Metabolites annotated in hybrid grouper skin epidermis by positive-mode HILIC LC-MS

Sibling Hulong hybrid groupers, the cross of a female tiger grouper with a male giant grouper, were raised under identical conditions. Skin from the same anatomical position was sampled from fish with normal, pure white or pure yellow body colour. Epidermal extracts made in cold methanol, acetonitrile and water were separated by hydrophilic interaction chromatography and analysed as positive ions on an Orbitrap mass spectrometer. Names come from matching fragmentation spectra to a spectral library.

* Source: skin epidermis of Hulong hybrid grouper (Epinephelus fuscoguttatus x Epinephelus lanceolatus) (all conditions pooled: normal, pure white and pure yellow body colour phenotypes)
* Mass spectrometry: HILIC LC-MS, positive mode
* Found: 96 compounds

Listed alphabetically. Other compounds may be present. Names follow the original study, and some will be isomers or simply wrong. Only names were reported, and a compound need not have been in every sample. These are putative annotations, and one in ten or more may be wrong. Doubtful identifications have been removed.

* 1-Methylguanine
* 2-Aminoadipic acid
* 2-Methylbutyrylcarnitine
* 4'-Phosphopantothenic acid
* 5'-Methylthioadenosine
* 5-Aminopentanoic acid
* Adenosine
* ADMA
* ADP
* AMP
* Arginine
* CAR 10:0
* CAR 12:0
* CAR 14:0
* CAR 14:1
* CAR 16:0
* CAR 16:1
* CAR 18:0
* CAR 18:1
* CAR 18:2
* CAR 22:6
* CAR 2:0
* CAR 3:0
* CAR 4:0
* Carnitine
* CDP-choline
* CDP-ethanolamine
* Choline
* Citrulline
* CMP
* Creatine
* Creatinine
* Cytosine
* Deoxyadenosine
* Deoxycarnitine
* Deoxycytidine
* Deoxyguanosine
* Dihydrouracil
* FAD
* Glucose 6-phosphate
* Glutamic acid
* Glutamine
* Glutathione
* Gly-Gly
* Glycerophosphocholine
* GMP
* Guanidoacetic acid
* Guanosine
* Histidine
* IMP
* LPC 14:0
* LPC 16:0
* LPC 16:1
* LPC 18:3
* LPC 20:2
* LPC 20:4
* LPC 22:6
* LPC O-16:1
* LPC O-18:0
* LPC P-18:1
* LPE 16:0
* LPE 18:2
* LPE 20:4
* LPE 20:5
* LPE 22:5
* Lys-Gly
* Lysine
* Methionine
* NAD+
* Nicotinamide
* Palmitoleoyl ethanolamide
* PC 14:0_16:0
* PC 16:0_16:0
* PC 16:1_18:0
* PC O-16:0/22:6
* PC P-16:0/16:0
* PC P-18:0/16:0
* PC P-18:0/18:1
* Phosphocholine
* PI 18:1_18:1
* Pro-Hyp
* Pro-Pro
* Pro-Val
* PS 18:0_22:6
* S-Adenosylmethionine
* SM 18:1;O2/14:0
* SM 18:1;O2/20:0
* SM 18:1;O2/22:0
* Sphinganine
* Sphingosine
* Thiamine
* Trimethylamine N-oxide
* Tryptophan
* Tyrosine
* Urocanic acid
* Valine

A long series of acylcarnitines was annotated, from acetylcarnitine up to long-chain and polyunsaturated species, together with many lysophosphatidylcholines, lysophosphatidylethanolamines, plasmalogen phosphatidylcholines and sphingomyelins. Trimethylamine N-oxide, an osmolyte typical of marine fish tissues, was also annotated, as were creatine, urocanic acid and several short collagen-type dipeptides such as Pro-Hyp. The list pools the three colour phenotypes.